Sugarbeet (Beta vulgaris) taproot metabolites after 120 days of storage at 5 °C compared with harvest

Greenhouse-grown sugarbeet taproots were profiled at harvest or after 120 days in a humid chamber at 5 °C, a temperature favourable for storing beet. Freeze-dried longitudinal sections of individual roots were analysed by untargeted liquid chromatography–tandem mass spectrometry. In storage, roots remobilize stored sucrose for respiration and are exposed to cold stress.

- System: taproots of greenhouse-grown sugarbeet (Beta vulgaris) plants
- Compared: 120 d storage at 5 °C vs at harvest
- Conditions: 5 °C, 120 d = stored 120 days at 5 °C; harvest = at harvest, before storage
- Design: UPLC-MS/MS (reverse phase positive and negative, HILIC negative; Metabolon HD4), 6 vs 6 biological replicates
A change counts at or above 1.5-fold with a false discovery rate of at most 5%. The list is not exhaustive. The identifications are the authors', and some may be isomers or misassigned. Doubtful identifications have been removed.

Of 313 compounds tested, 28 were higher and 24 lower in “5 °C, 120 d” than in “harvest”.

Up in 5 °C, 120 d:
- Ornithine [8.8-fold]
- Xylose [6.9-fold]
- Ribonic acid [5.7-fold]
- 2'-GMP (tentative) [5.3-fold]
- N-Acetylglucosamine 1-phosphate [4.7-fold]
- Arginine [4.2-fold]
- N-Acetylglucosamine or N-Acetylgalactosamine [4.2-fold]
- N-Acetylglutamine [4-fold]
- Linoleic acid [3.5-fold]
- 2'-UMP (tentative) [3.3-fold]
- S-Methylmethionine [3.1-fold]
- Proline [2.9-fold]
- Adenosine 2'-phosphate [2.8-fold]
- Ribitol [2.6-fold]
- Fructoselysine [2.5-fold]
- gamma-Glu-Ser [2.5-fold]
- Arabonic acid or Xylonic acid [2.5-fold]
- gamma-Glu-Glu [2.4-fold]
- Ferulic acid [2.2-fold]
- Mannose [2-fold]
- 2'-CMP or 3'-CMP [2-fold]
- PE 18:1_18:2 (tentative) [1.9-fold]
- Carotene diol [1.9-fold]
- Betaine aldehyde [1.8-fold]
- PE 18:2_18:2 (tentative) [1.8-fold]
- Mannitol or Sorbitol [1.7-fold]
- Arabinose [1.7-fold]
- PE 16:0_18:2 [1.7-fold]

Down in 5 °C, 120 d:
- Glutathione disulfide [8.3-fold]
- Phosphocholine [6-fold]
- Cystine [5.5-fold]
- Glycerophosphoglycerol [5.3-fold]
- Glycerophosphoinositol (tentative) [3.9-fold]
- Phosphoenolpyruvic acid [3.2-fold]
- DGDG 16:0_18:3 [3.1-fold]
- Cysteine-glutathione disulfide [2.8-fold]
- UDP-galactose [2.8-fold]
- DGDG 16:0_18:2 (tentative) [2.6-fold]
- Glutaric acid [2.3-fold]
- UDP-glucose [2.3-fold]
- MGDG 18:3_18:3 (tentative) [2.1-fold]
- DGDG 18:2_18:2 (tentative) [2-fold]
- Salicylic acid [2-fold]
- Spermine [2-fold]
- CMP [1.9-fold]
- Glycerol 3-phosphate [1.9-fold]
- Phytosphingosine [1.8-fold]
- Glutamic acid [1.8-fold]
- NMN [1.7-fold]
- S-Adenosylmethionine [1.7-fold]
- Dehydroascorbic acid [1.5-fold]
- Pyridoxine [1.5-fold]

Ornithine, arginine and proline rise during long cold storage. Oxidized glutathione, cystine and cysteine-glutathione disulfide fall markedly. Phosphocholine, glycerophosphoglycerol, glycerophosphoinositol, UDP-glucose and UDP-galactose all decline.